Phospholipids of synaptosomes purified from rat brain

Synaptosomes are sealed nerve terminals, often with the attached postsynaptic membrane, that form when brain tissue is homogenized. They are purified from the crude synaptosomal fraction by density gradient centrifugation. Lipids from Wistar rat brain synaptosomes were extracted and analysed by direct-infusion mass spectrometry in negative ion mode, which covers glycerophospholipids.

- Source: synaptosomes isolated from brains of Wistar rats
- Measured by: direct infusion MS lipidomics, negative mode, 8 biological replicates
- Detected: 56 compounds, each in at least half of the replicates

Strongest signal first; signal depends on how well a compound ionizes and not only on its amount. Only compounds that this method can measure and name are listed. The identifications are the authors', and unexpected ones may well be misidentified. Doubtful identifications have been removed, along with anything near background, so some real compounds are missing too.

1. PC 16:0_16:0
2. PC 16:0_18:1
3. PS 18:0_22:6
4. PE 18:0_20:4
5. PE 18:0_22:6
6. PE O-18:1/22:6
7. PE 18:1_18:1
8. PI 18:0_20:4
9. PC 16:0_20:4
10. PE O-18:1/20:4
11. PC 18:0_18:1
12. PE O-16:1/20:4
13. PC 18:0_20:4
14. PE 18:0_22:4
15. PC 16:0_18:0
16. PE 16:0_22:6
17. PE O-16:1/22:6
18. PC 18:1_18:1
19. PC 16:0_22:6
20. PE 16:0_20:4
21. PS 18:0_22:4
22. PE 18:0_18:1
23. PE 18:1_20:4
24. PS 18:0_18:1
25. PE 16:0_18:1
26. PE 18:1_22:6
27. PC 18:0_22:6
28. PC 18:1_20:4
29. PI 16:0_20:4
30. PS 18:1_22:6
31. PG 16:0_18:1
32. PS 18:0_20:4
33. PC 16:0_18:2
34. PI 18:1_20:4
35. PS 16:0_18:1
36. LPE 20:4
37. PC 18:1_22:6
38. PG 18:1_18:1
39. CL 72:7
40. LPE 22:6
41. LPE 18:0
42. PS 16:0_22:6
43. LPC 16:0
44. PC 18:0_18:2
45. LPE 18:1
46. CL 72:8
47. PE 18:0_18:2
48. LPE 16:0
49. LPC 18:1
50. PI 18:0_22:6
51. PA 18:0_20:4
52. PA 16:0_18:1
53. LPC 20:4
54. LPI 18:0
55. LPC 22:6
56. PE 16:0_18:2

Dipalmitoyl PC and PC 16:0_18:1 lead the list, followed by PS 18:0_22:6 and PE species with 20:4 or 22:6. Plasmalogen PE species carrying polyunsaturated chains are also prominent. Cardiolipin is detected at low levels, which suggests that some mitochondria, such as those inside nerve terminals, are retained.